Title: Metabolites identified in duck (Anas platyrhynchos) jejunal mucosa by LC-MS in both ion modes

Ducks with high or low feed efficiency had their jejunal mucosa profiled together by untargeted reversed-phase LC-MS, using both positive and negative electrospray ionization. The mucosa lines the middle part of the small intestine, where most nutrients are absorbed. Compounds were matched to public and in-house spectral databases, and only their names are given here.

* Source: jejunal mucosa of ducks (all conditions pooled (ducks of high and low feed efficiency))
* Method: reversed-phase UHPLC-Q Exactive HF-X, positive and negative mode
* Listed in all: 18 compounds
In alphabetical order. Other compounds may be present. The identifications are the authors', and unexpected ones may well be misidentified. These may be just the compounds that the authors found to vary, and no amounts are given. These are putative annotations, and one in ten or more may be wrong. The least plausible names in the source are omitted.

* 3-Hydroxyanthranilic acid
* Cer 18:1;O2/16:0
* Cer 34:1;O2
* Docosahexaenoic acid
* Docosapentaenoic acid
* PC 32:2
* PC 34:2
* PE 34:1
* PE 34:2
* PE 36:1
* PE 36:2
* PE 36:3
* PE 36:4
* PE 38:4
* PE 38:5
* Putrescine
* S-Lactoylglutathione
* Stearoyl ethanolamide

Phosphatidylethanolamines and phosphatidylcholines make up much of the list, as expected for a cell-rich epithelial tissue. Smaller metabolites include putrescine, a polyamine involved in the growth of intestinal epithelial cells, and 3-hydroxyanthranilic acid, an intermediate of tryptophan breakdown along the kynurenine pathway. Stearoyl ethanolamide, an N-acylethanolamine, was also identified.